Title: TG 18:2_33:2

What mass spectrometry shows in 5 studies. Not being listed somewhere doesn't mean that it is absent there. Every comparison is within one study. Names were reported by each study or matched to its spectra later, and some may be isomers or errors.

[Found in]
- blood serum (Homo sapiens) | 1 study
- blood plasma (Homo sapiens) | 1 study
- breast cancer cell lines (Homo sapiens) | 1 study
- EO771 cells (Mus musculus) | 1 study
- blubber (Tursiops truncatus) | 1 study

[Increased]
- palmitoleic acid (5 µM, 2 days) vs DMSO, in mouse EO771 breast cancer cells: 13× (n=3)